## Extracellular metabolites in the culture medium of Synechococcus elongatus CCMP 1631 early in batch growth

The marine cyanobacterium Synechococcus elongatus was grown in batch culture in L1 seawater medium on a 12:12 light:dark cycle. At the first sampling, within a day of inoculation, cells were removed by filtration. Small molecules in the cell-free filtrate were concentrated by solid-phase extraction and measured against authentic standards. Cyanobacteria release organic compounds into the surrounding water that can feed heterotrophic bacteria, so the filtrate gives a view of what the culture contributes to dissolved organic matter.

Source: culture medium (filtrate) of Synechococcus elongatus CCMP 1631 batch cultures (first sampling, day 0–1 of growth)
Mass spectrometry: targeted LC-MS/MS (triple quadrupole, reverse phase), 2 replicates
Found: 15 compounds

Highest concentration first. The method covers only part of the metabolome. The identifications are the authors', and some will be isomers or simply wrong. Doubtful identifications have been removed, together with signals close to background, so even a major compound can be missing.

Phenylalanine
4-Hydroxybenzoic acid
Tryptophan
Thymidine
Succinic acid
Inosine
5'-Methylthioadenosine
Indole-3-acetic acid
IMP
Dethiobiotin
Cyanocobalamin
N-Acetylglutamic acid
2,3-Dihydroxybenzoic acid
Biotin
Riboflavin

Aromatic compounds lead the list: phenylalanine, 4-hydroxybenzoic acid and tryptophan, with nucleosides such as thymidine and inosine further down. L1 medium is supplemented with vitamin B12 and biotin, so cyanocobalamin and biotin here probably come mostly from the medium rather than from the cells. The inoculum was a tenth of the volume taken from a growing starter culture, so some early extracellular compounds may have been carried over with it.